**Metabolites in human HepG2 liver cancer cells after 24 h without glucose**

HepG2 hepatocellular carcinoma cells were grown for 24 h either in medium lacking glucose or in medium with 5 mM glucose, and their extracts were profiled by GC-MS. Without glucose, the cells must draw carbon from other sources such as glutamine and amino acids to feed the tricarboxylic acid cycle.

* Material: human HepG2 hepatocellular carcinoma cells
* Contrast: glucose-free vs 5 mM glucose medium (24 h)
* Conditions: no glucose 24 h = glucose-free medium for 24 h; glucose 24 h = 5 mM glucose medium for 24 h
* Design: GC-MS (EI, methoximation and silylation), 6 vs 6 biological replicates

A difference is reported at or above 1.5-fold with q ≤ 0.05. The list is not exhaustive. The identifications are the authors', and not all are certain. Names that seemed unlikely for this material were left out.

Of 30 compounds compared, none was higher and 4 lower in “no glucose 24 h” than in “glucose 24 h”.

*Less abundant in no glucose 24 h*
* Citric acid | 4.5x, q=3e-08
* Hypoxanthine | 2.9x, q=9e-05
* AMP | 2.6x, q=9e-05
* Pantothenic acid | 2x, q=1e-05

Citric acid shows the largest drop without glucose, in line with less glucose-derived acetyl-CoA entering the cycle. AMP, hypoxanthine and pantothenic acid (the vitamin precursor of coenzyme A) are also lower.